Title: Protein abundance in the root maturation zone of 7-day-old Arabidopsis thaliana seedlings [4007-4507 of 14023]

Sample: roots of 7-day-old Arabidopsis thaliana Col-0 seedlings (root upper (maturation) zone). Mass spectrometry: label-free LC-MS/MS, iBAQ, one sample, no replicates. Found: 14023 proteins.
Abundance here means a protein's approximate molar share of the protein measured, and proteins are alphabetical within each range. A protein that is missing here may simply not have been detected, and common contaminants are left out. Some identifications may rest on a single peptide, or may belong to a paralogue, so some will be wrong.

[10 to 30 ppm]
gene	protein
4CLL9	4-coumarate--CoA ligase-like 9
AAAS	Aladin
ABCA2	ABC transporter A family member 2
ABCA7	ABC transporter A family member 7
ABH1	Nuclear cap-binding protein subunit 1
ACL5	Thermospermine synthase ACAULIS5
ACLA-2	ATP-citrate synthase alpha chain protein 2
ACR11	ACT domain-containing protein ACR11
ACX1.2	Putative peroxisomal acyl-coenzyme A oxidase 1.2
ADT2	Arogenate dehydratase/prephenate dehydratase 2, chloroplastic
AHL26	AT-hook motif nuclear-localized protein 26
AKR4C11	Aldo-keto reductase family 4 member C11
AL1	PHD finger protein ALFIN-LIKE 1
AO1	Primary amine oxidase 1
AP17	AP-2 complex subunit sigma
AP5M	AP-5 complex subunit mu
APR3	5'-adenylylsulfate reductase 3, chloroplastic
APUM5	Pumilio homolog 5
APY3	Probable apyrase 3
ARGAH1	Arginase 1, mitochondrial
ARL2	ADP-ribosylation factor-like protein 2
ASHR2	Histone-lysine N-methyltransferase ASHR2
At1g01210	DNA-directed RNA polymerase subunit
At1g03680	Thioredoxin M1, chloroplastic
At1g05150	Uncharacterized TPR repeat-containing protein At1g05150
At1g05910	ATPase family AAA domain-containing protein At1g05910
At1g06720	P-loop containing nucleoside triphosphate hydrolases superfamily protein
At1g06840	Probable LRR receptor-like serine/threonine-protein kinase At1g06840
At1g10310	NADPH-dependent pterin aldehyde reductase
At1g10510	Emb2004
At1g13160	Protein SDA1
At1g14170	F7A19.25 protein
AT1G14185	
At1g15280	Uncharacterized protein At1g15280
At1g15810	Small ribosomal subunit protein uS15c
At1g17350	Probable complex I intermediate-associated protein 30
At1g18720	At1g18720/F6A14_17
At1g19170	(thale cress) hypothetical protein
At1g19600	At1g19600
At1g20370	F14O10.3 protein
At1g20430	Uncharacterized protein
At1g20770	Vacuolar ATPase assembly protein VMA22
At1g21370	(thale cress) hypothetical protein
At1g21660	AT1G21660 protein
At1g22800	Putative methyltransferase At1g22800, mitochondrial
At1g23130	At1g23130/T26J12_10
At1g29660	GDSL esterase/lipase At1g29660
At1g32460	F5D14.24 protein
At1g33170	Probable methyltransferase PMT18
At1g33610	Uncharacterized protein
At1g42440	At1g42440/F7F22_7
At1g43860	At1g43860
At1g43900	Probable protein phosphatase 2C 11
At1g44800	WAT1-related protein At1g44800
At1g48110	Uncharacterized protein At1g48110
AT1G48550	
AT1G51805	
At1g52270	Uncharacterized protein F19K6.11
At1g56423	Uncharacterized protein
At1g56660	Uncharacterized protein
At1g60620	DNA-directed RNA polymerases I and III subunit RPAC1
At1g64185	(thale cress) hypothetical protein
At1g64330	At1g64330
At1g64760	Glucan endo-1,3-beta-glucosidase 8
At1g65220	W2 domain-containing protein
At1g67820	Probable protein phosphatase 2C 14
At1g68185	Ubiquitin-like superfamily protein
At1g68220	Aerobic coproporphyrinogen-III oxidase (DUF1218)
At1g70190	F20P5.9 protein
At1g71350	At1g71350
At1g71500	Uncharacterized protein At1g71500
At1g71750	Hypoxanthine phosphoribosyltransferase
At1g72340	Translation initiation factor eIF2B subunit alpha
At1g72480	Uncharacterized protein At1g72480
At1g75980	Single hybrid motif superfamily protein
At1g76020	Thioredoxin-like fold domain-containing protein
At1g76200	NADH dehydrogenase [ubiquinone] 1 beta subcomplex subunit 2
At1g80180	MAPK kinase substrate protein At1g80180
At1g80500	Trafficking protein particle complex subunit 2
At2g03200	Putative chloroplast nucleoid DNA binding protein
At2g15590	Uncharacterized protein
At2g15860	DUF7798 domain-containing protein
At2g19060	GDSL esterase/lipase At2g19060
At2g21440	Expressed protein
At2g24310	TPRXL
At2g25770	Polyketide cyclase/dehydrase and lipid transport superfamily protein
At2g26210	Uncharacterized protein At2g26210
At2g28430	At2g28430/T1B3.5
At2g28450	Zinc finger CCCH domain-containing protein 24
At2g28600	DEAD/DEAH-box helicase domain-containing protein
At2g30105	LRR repeats and ubiquitin-like domain-containing protein At2g30105
At2g31710	Vacuolar ATPase assembly integral membrane protein VMA21 homolog
At2g33585	Subtilisin-like protease
At2g35900	Mal d 1-associated protein
At2g43670	Putative beta-1,3-glucanase, C terminal
At3g01560	Proline-rich receptor-like kinase, putative (DUF1421)
At3g01800	Ribosome-recycling factor, chloroplastic
At3g03570	(thale cress) hypothetical protein
At3g06040	Ribosomal protein L12/ ATP-dependent Clp protease adaptor protein ClpS family protein
At3g06410	Zinc finger CCCH domain-containing protein 34
At3g06530	Uncharacterized protein At3g06530
AT3G06670	
At3g08620	KH domain-containing protein At3g08620
At3g08740	Elongation factor P (EF-P) family protein
AT3G09980	
At3g10250	Histidine-tRNA ligase
AT3G11450	
At3g12640	RNA binding (RRM/RBD/RNP motifs) family protein
At3g13230	At3g13230
At3g16230	AT3G16230 protein
At3g16565	Threonyl and alanyl tRNA synthetase second additional domain-containing protein
At3g17900	AT3g17900/MEB5_12
At3g19740	P-loop containing nucleoside triphosphate hydrolases superfamily protein
At3g20100	Uncharacterized protein
At3g22980	Elongation factor-like 1
At3g23530	AT3g23510/MEE5_5
At3g23900	RNA recognition motif (RRM)-containing protein
At3g26440	AT3G26440 protein
At3g26560	Probable pre-mRNA-splicing factor ATP-dependent RNA helicase DEAH5
At3g27230	At3g27230
At3g28700	Protein arginine methyltransferase NDUFAF7
At3g30280	Acetyl-CoA:benzylalcohol acetyltranferase-like protein
At3g50370	Uncharacterized protein
At3g51140	DnaJ (DUF3353)
At3g52390	At3g52390
At3g52610	GATA zinc finger protein
At3g52640/At3g52650	Nicastrin
AT3G52660	
At3g52760	Protein YIP
At3g53490	Uncharacterized protein At3g53490
At3g55605	At3g55605
AT3G57000	
At3g59840	Allyl alcohol dehydrogenase-like protein
At3g60480	StAR lipid transfer-like protein
At3g61200	Thioesterase domain-containing protein
At3g62370	AT3G62370 protein
At3g62560	small monomeric GTPase
At4g00560	NAD(P)-binding Rossmann-fold superfamily protein
AT4G02120	
At4g02400	U3 ribonucleoprotein (Utp) family protein
AT4G02850	
At4g03020	Transducin family protein
At4g08310	AT4G08310 protein
At4g09520	Uncharacterized protein AT4g09520
At4g11410	NAD(P)-binding Rossmann-fold superfamily protein
At4g12980	Cytochrome b561 and DOMON domain-containing protein At4g12980
At4g14930	(thale cress) hypothetical protein
At4g15420	Ubiquitin fusion degradation UFD1 family protein
AT4G15960	
AT4G16060	
At4g20460	Probable UDP-arabinose 4-epimerase 3
At4g20820	Berberine bridge enzyme-like 18
At4g21620	(thale cress) hypothetical protein
At4g23500	Pectin lyase-like superfamily protein
AT4G23820	
At4g24290	MACPF domain-containing protein At4g24290
At4g24805	(thale cress) hypothetical protein
At4g26550	Vesicle transport protein
At4g27020	AT4g27020/F10M23_360
At4g28706	PfkB-like carbohydrate kinase family protein
At4g31080	Lunapark zinc ribbon domain-containing protein
At4g32680	Transmembrane protein
At4g32870	At4g32870
At4g33760	Aspartate--tRNA ligase, chloroplastic/mitochondrial
At4g34150	At4g34150
At4g36210	Transmembrane/coiled-coil protein (DUF726)
At4g36680	Small ribosomal subunit protein mL103 (rPPR7)
At4g36945	PI-PLC X domain-containing protein At5g67130
At4g37550	Acetamidase/Formamidase family protein
At4g37660	AT4g37660/F19F18_150
At4g37820	Transmembrane protein
At4g39860	DUF4057 domain-containing protein
At5g02280	Trafficking protein particle complex subunit
At5g03660	Uncharacterized protein
At5g06290	2-Cys peroxiredoxin BAS1-like, chloroplastic
At5g07360	Amidase family protein
At5g09880	Splicing factor-like protein
At5g10950	Tudor/PWWP/MBT superfamily protein
At5g11000	DUF868 family protein
At5g11340	Acyl-CoA N-acyltransferases (NAT) superfamily protein
At5g14050	U3 small nucleolar RNA-associated protein 18 homolog
At5g14720	Uncharacterized protein At5g14720
At5g14790	TOG domain-containing protein
At5g15220	(thale cress) hypothetical protein
At5g15750	U3 small nucleolar ribonucleoprotein protein IMP3
At5g15870	glucan endo-1,3-beta-D-glucosidase
At5g16940	Carbon-sulfur lyase
At5g18200	ADP-glucose phosphorylase
At5g18500	Probable receptor-like protein kinase At5g18500
At5g19130	GPI transamidase component family protein / Gaa1-like family protein
At5g19150	ATP-dependent (S)-NAD(P)H-hydrate dehydratase
At5g19630	Alpha/beta-Hydrolases superfamily protein
At5g22040	At5g22040
At5g25770	Alpha/beta-Hydrolases superfamily protein
At5g27410	Branched-chain-amino-acid aminotransferase-like protein 2
At5g35200	Putative clathrin assembly protein At5g35200
At5g38840	FHA domain-containing protein
At5g43520	Cysteine/Histidine-rich C1 domain family protein
AT5G47420	
At5g47540	Putative MO25-like protein At5g47540
At5g47570	NADH dehydrogenase [ubiquinone] 1 beta subcomplex subunit 8, mitochondrial
At5g48440	FAD-dependent oxidoreductase domain-containing protein 1
At5g49540	ER membrane protein complex subunit 6
At5g49930	Uncharacterized protein At5g49930
At5g55050	GDSL esterase/lipase At5g55050
At5g55670	(thale cress) hypothetical protein
At5g56730	Zinc protease PQQL-like
At5g58190	YTH domain-containing family protein
At5g58300	Probable inactive receptor kinase At5g58300
At5g59460	Scarecrow-like transcription factor 11 (SCL11)
At5g59730	Exocyst subunit Exo70 family protein
At5g61330	Uncharacterized protein
At5g63180	Probable pectate lyase 22
At5g64270	Nuclear protein-like
At5g64500	Probable sphingolipid transporter spinster homolog 2
At5g67130	PI-PLC X domain-containing protein At5g67130
ATG18A	Autophagy-related protein 18a
ATI1	ATG8-interacting protein 1
ATXR2	Histone-lysine N-methyltransferase ATXR2
BAM1	Beta-amylase 1, chloroplastic
BBD1	Bifunctional nuclease 1
BBR	E3 ubiquitin ligase BIG BROTHER-related
BETAC-AD	Beta-adaptin-like protein C
BGAL1	Beta-galactosidase 1
BGAL9	Beta-galactosidase 9
BGLU44	Beta-glucosidase 44
BIG2	Brefeldin A-inhibited guanine nucleotide-exchange protein 2
BRO1	Vacuolar-sorting protein BRO1
BRR2C	DExH-box ATP-dependent RNA helicase DExH14
BZIP18	bZIP transcription factor 18
CAMTA5	Calmodulin-binding transcription activator 5
CBP60B	Calmodulin-binding protein 60 B
CDC5	Cell division cycle 5-like protein
CENH3	Histone H3-like centromeric protein CENH3
CHMP1B	ESCRT-related protein CHMP1B
CID10	Polyadenylate-binding protein-interacting protein 10
CID12	Polyadenylate-binding protein-interacting protein 12
CIPK23	CBL-interacting serine/threonine-protein kinase 23
CKA3	Casein kinase II subunit alpha-3
CKB1	Casein kinase II subunit beta-1
CKL11	Casein kinase 1-like protein 11
CLPP3	ATP-dependent Clp protease proteolytic subunit 3, chloroplastic
CLPR4	ATP-dependent Clp protease proteolytic subunit-related protein 4, chloroplastic
CML49	Probable calcium-binding protein CML49
COG1	Conserved oligomeric Golgi complex subunit 1
COR413PM1	Cold-regulated 413 plasma membrane protein 1
COX11	Cytochrome c oxidase assembly protein COX11, mitochondrial
COX15	Heme A synthase COX15
CP1	Calcium-binding protein CP1
CPK12	Calcium-dependent protein kinase 12
CPK6	Calcium-dependent protein kinase 6
CPRD49	GDSL esterase/lipase CPRD49
CRWN3	Protein CROWDED NUCLEI 3
CSLA2	Glucomannan 4-beta-mannosyltransferase 2
CSLD3	Cellulose synthase-like protein D3
CSN1	COP9 signalosome complex subunit 1
CSN2	COP9 signalosome complex subunit 2
CSN4	COP9 signalosome complex subunit 4
CSP3	Cold shock domain-containing protein 3
CuAOalpha3	Amine oxidase [copper-containing] alpha 3, peroxisomal
CUL3A	Cullin-3A
CXE13	Probable carboxylesterase 13
CYP23	Peptidyl-prolyl cis-trans isomerase CYP23
CYP37	Peptidyl-prolyl cis-trans isomerase CYP37, chloroplastic
CYP59	Peptidyl-prolyl cis-trans isomerase CYP59
D2HGDH	D-2-hydroxyglutarate dehydrogenase, mitochondrial
DDL	FHA domain-containing protein DDL
DELTA-OAT	Ornithine aminotransferase, mitochondrial
DHDPS1	4-hydroxy-tetrahydrodipicolinate synthase 1, chloroplastic
DJA6	Chaperone protein dnaJ A6, chloroplastic
DLD	D-lactate dehydrogenase [cytochrome], mitochondrial
DRT111	DNA-damage-repair/toleration protein 111
DWA2	WD repeat-containing protein DWA2
ECA3	Calcium-transporting ATPase 3, endoplasmic reticulum-type
EDA7	
EDS1	Protein EDS1
ELP4	Elongator complex protein 4
EMB2768	Tyrosine--tRNA ligase, chloroplastic/mitochondrial
EXO	Protein EXORDIUM
EXPA13	Expansin-A13
FAH1	Dihydroceramide fatty acyl 2-hydroxylase FAH1
FAR5	Probable fatty acyl-CoA reductase 5
FEN1	Flap endonuclease 1
FHIT	Bifunctional bis(5'-adenosyl)-triphosphatase/adenylylsulfatase FHIT
FHY	Bifunctional riboflavin kinase/FMN phosphatase
FIP37	FKBP12-interacting protein of 37 kDa
FIS1A	Mitochondrial fission 1 protein A
FLOT1	Flotillin-like protein 1
FLS3	Flavonol synthase 3
FOLB2	Dihydroneopterin aldolase 2
FOLD1	Bifunctional protein FolD 1, mitochondrial
FPP6	Filament-like plant protein 6
FRO5	Ferric reduction oxidase 5
FY	Flowering time control protein FY
GALAK	Galacturonokinase
GASA11	Gibberellin-regulated protein 11
GFAT1	Glutamine--fructose-6-phosphate aminotransferase [isomerizing] 1
GID8	Protein GID8 homolog
GIP1L	GBF-interacting protein 1-like
GLUTRBP	Glutamyl-tRNA reductase-binding protein, chloroplastic
GLYK	D-glycerate 3-kinase, chloroplastic
gpmA2	2,3-bisphosphoglycerate-dependent phosphoglycerate mutase 2
GPX3	Probable glutathione peroxidase 3, mitochondrial
GRIP	Protein GRIP
GRXC5	Glutaredoxin-C5, chloroplastic
GRXS16	Bifunctional monothiol glutaredoxin-S16, chloroplastic
GSTU10	Glutathione S-transferase U10
GTE4	Transcription factor GTE4
GTL1	Trihelix transcription factor GTL1
GTS1	WD repeat-containing protein GTS1
GULLO3	L-gulonolactone oxidase 3
GWD1	Alpha-glucan water dikinase 1, chloroplastic
HCC1	Protein SCO1 homolog 1, mitochondrial
HDA2	Histone deacetylase 2
HDA5	Histone deacetylase 5
HGL1	
HISN7	Bifunctional phosphatase IMPL2, chloroplastic
HMGCL	Hydroxymethylglutaryl-CoA lyase, mitochondrial
HOS1	E3 ubiquitin-protein ligase HOS1
HPAT3	Hydroxyproline O-arabinosyltransferase 3
HTH	Protein HOTHEAD
INVE	Alkaline/neutral invertase E, chloroplastic
IRX12	Laccase-4
IYO	Transcriptional elongation regulator MINIYO
JAL4	Jacalin-related lectin 4
JAL41	Jacalin-related lectin 41
KEU	SNARE-interacting protein KEULE
KIN14B	Kinesin-like protein KIN-14B
KINB2	SNF1-related protein kinase regulatory subunit beta-2
LAC1	Laccase-1
LAMP1	Probable glutamate carboxypeptidase LAMP1
LARP1C	La-related protein 1C
LCB2a	Long chain base biosynthesis protein 2a
LECRK41	L-type lectin-domain containing receptor kinase IV.1
LESV	Protein LIKE EARLY STARVATION, chloroplastic
LIG1	DNA ligase 1
LIP2	Octanoyltransferase LIP2, mitochondrial
LOG2	Probable E3 ubiquitin-protein ligase LOG2
LON2	Lon protease homolog 2, peroxisomal
LPEAT1	Lysophospholipid acyltransferase LPEAT1
LSM4	Sm-like protein LSM4
LWD1	WD repeat-containing protein LWD1
MAMYB	Transcription factor MAMYB
MBD11	Methyl-CpG-binding domain-containing protein 11
MBF1A	Multiprotein-bridging factor 1a
MCM3	DNA replication licensing factor MCM3
MIP2	MAG2-interacting protein 2
MIP3	Sec1 family domain-containing protein MIP3
MO1	Monooxygenase 1
MORF9	Multiple organellar RNA editing factor 9, chloroplastic
MOS2	Protein MOS2
MSI3	WD-40 repeat-containing protein MSI3
MSRB2	Peptide methionine sulfoxide reductase B2, chloroplastic
NAT3	Nucleobase-ascorbate transporter 3
NBR1	Protein NBR1 homolog
NDPK2	Nucleoside diphosphate kinase II, chloroplastic
NFYC1	Nuclear transcription factor Y subunit C-1
NFYC9	Nuclear transcription factor Y subunit C-9
NHL1	NDR1/HIN1-like protein 1
NOC3	Nucleolar complex-associated protein 3
NPF2.9	Protein NRT1/ PTR FAMILY 2.9
NRPB10	DNA-directed RNA polymerases II, IV and V subunit 10
NRPB8A	DNA-directed RNA polymerases II and V subunit 8A
NSRA	Nuclear speckle RNA-binding protein A
NTRC	NADPH-dependent thioredoxin reductase 3
NUDT16	Nudix hydrolase 16, mitochondrial
NUP50B	Nuclear pore complex protein NUP50B
NUP85	Nuclear pore complex protein NUP85
OEP80	Outer envelope protein 80, chloroplastic
OFUT30	O-fucosyltransferase 30
OSCA2.4	Hyperosmolality-gated Ca2+ permeable channel 2.4
OVA1	Methionine--tRNA ligase, chloroplastic/mitochondrial
OVA7	Serine--tRNA ligase, chloroplastic/mitochondrial
OXA1	Mitochondrial inner membrane protein OXA1
P23-2	Co-chaperone protein p23-2
PABN2	Polyadenylate-binding protein 2
PAE5	Pectin acetylesterase 5
PAP6	Plastid-lipid-associated protein 6, chloroplastic
PBB2	Proteasome subunit beta type-7-B
PDLP2	Plasmodesmata-located protein 2
PER17	Peroxidase 17
PER60	Peroxidase 60
PER66	Peroxidase 66
PEX5	Peroxisome biogenesis protein 5
PGMP	Phosphoglucomutase, chloroplastic
PIP	Proline iminopeptidase
PIRL4	Plant intracellular Ras-group-related LRR protein 4
PKL	CHD3-type chromatin-remodeling factor PICKLE
PMAT1	Phenolic glucoside malonyltransferase 1
PMD1	Peroxisomal and mitochondrial division factor 1
PME1	Pectinesterase 1
PME25	Probable pectinesterase/pectinesterase inhibitor 25
PNG1	Peptide-N(4)-(N-acetyl-beta-glucosaminyl)asparagine amidase
PRN1	Pirin-1
PRP40A	Pre-mRNA-processing protein 40A
PSP	Phosphoserine phosphatase, chloroplastic
PTI11	PTI1-like tyrosine-protein kinase 1
PUB4	U-box domain-containing protein 4
PUR3	Phosphoribosylglycinamide formyltransferase, chloroplastic
PUX3	Plant UBX domain-containing protein 3
PWP2	Periodic tryptophan protein 2
PXG5	Probable peroxygenase 5
QSOX1	Sulfhydryl oxidase 1
RABA5C	Ras-related protein RABA5c
RABD1	Ras-related protein RABD1
RABG2	Ras-related protein RABG2
RAF24	RAF-like serine/threonine-protein kinase 24
RAP74	Transcription initiation factor IIF subunit alpha
RCCR	Red chlorophyll catabolite reductase, chloroplastic
RD29A	Low-temperature-induced 78 kDa protein
RH12	DEAD-box ATP-dependent RNA helicase 12
RH16	DEAD-box ATP-dependent RNA helicase 16
RH32	DEAD-box ATP-dependent RNA helicase 32
RH35	DEAD-box ATP-dependent RNA helicase 35
RIBA2	Monofunctional riboflavin biosynthesis protein RIBA 2, chloroplastic
RID2	18S rRNA (guanine-N(7))-methyltransferase RID2
RKL1	Probable inactive receptor kinase At1g48480
RNR1	Ribonucleoside-diphosphate reductase large subunit
RPA2B	Replication protein A 32 kDa subunit B
RPI1	Probable ribose-5-phosphate isomerase 1
RPL35C	Large ribosomal subunit protein uL29x
RPN8B	26S proteasome non-ATPase regulatory subunit 7 homolog B
RPS1	Small ribosomal subunit protein bS1c
RPS15AE	Small ribosomal subunit protein uS8my
RPS17	Small ribosomal subunit protein uS17c
RPS25D	Small ribosomal subunit protein eS25x
RRP45B	Exosome complex component RRP45B
RS2Z32	Serine/arginine-rich splicing factor RS2Z32
RTM2	Protein RESTRICTED TEV MOVEMENT 2
RUS6	Protein root UVB sensitive 6
RZ1C	Glycine-rich RNA-binding protein RZ1C
S-ACP-DES1	Stearoyl-[acyl-carrier-protein] 9-desaturase 1, chloroplastic
SAC6	Phosphoinositide phosphatase SAC6
SAC8	Phosphoinositide phosphatase SAC8
SAE1A	SUMO-activating enzyme subunit 1A
SAE2	SUMO-activating enzyme subunit 2
SBT2.1	Subtilisin-like protease SBT2.1
SBT2.6	Subtilisin-like protease SBT2.6
SCAMP4	Secretory carrier-associated membrane protein 4
SCL33	Serine/arginine-rich SC35-like splicing factor SCL33
SCPL46	Serine carboxypeptidase-like 46
SCYL2B	SCY1-like protein 2 B
SDHAF2	Succinate dehydrogenase assembly factor 2, mitochondrial
SEC15B	Exocyst complex component SEC15B
SECA2	Protein translocase subunit SECA2, chloroplastic
SGT1A	Protein SGT1 homolog A
SH3P1	SH3 domain-containing protein 1
SLP2	Shewanella-like protein phosphatase 2
SMC1	Structural maintenance of chromosomes protein 1
SNAP33	SNAP25 homologous protein SNAP33
SNX2B	Sorting nexin 2B
SQD1	UDP-sulfoquinovose synthase, chloroplastic
SR30	Serine/arginine-rich splicing factor SR30
SRF6	Protein STRUBBELIG-RECEPTOR FAMILY 6
SRF7	Protein STRUBBELIG-RECEPTOR FAMILY 7
SRP14	Signal recognition particle 14 kDa protein
SSL1	Protein STRICTOSIDINE SYNTHASE-LIKE 1
SUB1	
SUFE1	SufE-like protein 1, chloroplastic/mitochondrial
SUN2	SUN domain-containing protein 2
SWA2	Protein SLOW WALKER 2
SYNC2	Asparagine--tRNA ligase, cytoplasmic 2
TAR2	Tryptophan aminotransferase-related protein 2
TBL37	Protein trichome birefringence-like 37
TBL40	Protein trichome birefringence-like 40
TCP22	Transcription factor TCP22
TDX	TPR repeat-containing thioredoxin TDX
THO3	THO complex subunit 3
THO6	THO complex subunit 6
THY-2	Bifunctional dihydrofolate reductase-thymidylate synthase 2
TIC22L	Protein TIC 22-like, chloroplastic
TIM10	Mitochondrial import inner membrane translocase subunit TIM10
TIM22-2	Chloroplastic import inner membrane translocase subunit TIM22-2
TMN2	Transmembrane 9 superfamily member 2
TOC33	Translocase of chloroplast 33, chloroplastic
TOL6	TOM1-like protein 6
TOM2AH1	Tetraspanin-20
TOP1A	DNA topoisomerase 1 alpha
TOPP3	Serine/threonine-protein phosphatase PP1 isozyme 3
TPR1	Topless-related protein 1
TRM11	
U1A	U1 small nuclear ribonucleoprotein A
UCH2	Ubiquitin carboxyl-terminal hydrolase 2
UGT72B3	UDP-glycosyltransferase 72B3
UGT74E2	UDP-glycosyltransferase 74E2
UGT76C4	UDP-glycosyltransferase 76C4
UGT84A4	UDP-glycosyltransferase 84A4
UGT91A1	UDP-glycosyltransferase 91A1
UKL3	Uridine kinase-like protein 3
UXS5	UDP-glucuronic acid decarboxylase 5
VAC14	Protein VAC14 homolog
VPS2.1	Vacuolar protein sorting-associated protein 2 homolog 1
VQ22	VQ motif-containing protein 22
WEB1	Protein WEAK CHLOROPLAST MOVEMENT UNDER BLUE LIGHT 1
WHY1	Single-stranded DNA-binding protein WHY1, chloroplastic
WIN2	Probable protein phosphatase 2C 59
XI-2	Myosin-6
XRN4	5'-3' exoribonuclease 4
XYLT	Beta-1,2-xylosyltransferase
ZIP2	Zinc transporter 2
ZOP1	Zinc finger protein ZOP1